**PA 36:2**

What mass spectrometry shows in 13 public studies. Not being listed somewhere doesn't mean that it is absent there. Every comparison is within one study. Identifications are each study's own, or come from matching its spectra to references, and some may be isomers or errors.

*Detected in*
• liver (Mus musculus): 2 studies
• subcutaneous adipose tissue (Gallus gallus domesticus): 1 study
• MDA-MB-468 cells (Homo sapiens): 1 study
• skeletal muscle (Homo sapiens): 1 study
• N/TERT-1 cells (Homo sapiens): 1 study
• gastrocnemius muscle (Mus musculus): 1 study
• C2C12 cells (Mus musculus): 1 study
• heart (Mus musculus): 1 study
• inner ear (Mus musculus): 1 study
• brown adipose tissue (Mus musculus): 1 study
• cultured cells (Saccharomyces cerevisiae): 1 study
• cultured cells (Sulfitobacter sp.): 1 study